Title: Tyr-Met

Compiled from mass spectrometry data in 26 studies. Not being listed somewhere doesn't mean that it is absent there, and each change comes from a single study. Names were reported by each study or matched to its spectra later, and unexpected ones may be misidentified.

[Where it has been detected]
- saliva (Homo sapiens): 2 studies
- intestinal contents (Larimichthys crocea): 2 studies
- cultured cells (Alexandrium pacificum): 1 study
- fruiting body (Auricularia heimuer): 1 study
- seed (Chenopodium album): 1 study
- seed (Chenopodium formosanum): 1 study
- seed (Chenopodium quinoa): 1 study
- intestine (Eleutheronema tetradactylum): 1 study
- cecal contents (Gallus gallus): 1 study
- jejunal contents (Gallus gallus): 1 study
- diabetic foot ulcer (Homo sapiens with Staphylococcus aureus): 1 study
- feces (Homo sapiens): 1 study
- intestinal contents (Micropterus salmoides): 1 study
- liver (Mus musculus): 1 study
- intestine (Mus musculus): 1 study
- feces (Mus musculus): 1 study
- intestinal contents (Mus musculus): 1 study
- intestinal contents (Mus musculus with Escherichia coli): 1 study
- colon contents (Mus musculus): 1 study
- gill (Penaeus vannamei): 1 study
- flower (Piper sarmentosum): 1 study
- fruit (Piper sarmentosum): 1 study
- stem (Piper sarmentosum): 1 study
- intestine (Seriola dumerili): 1 study
- intestinal contents (Siniperca chuatsi): 1 study

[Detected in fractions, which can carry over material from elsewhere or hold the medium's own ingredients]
- cell suspension culture, soluble fraction (Arabidopsis thaliana): 1 study
- cultured cells, culture medium (Enterococcus faecium): 1 study
- leaf surface, surface exudates (Lactuca sativa with Escherichia coli): 1 study
- cultured cells, culture medium (Rhizopus microsporus): 1 study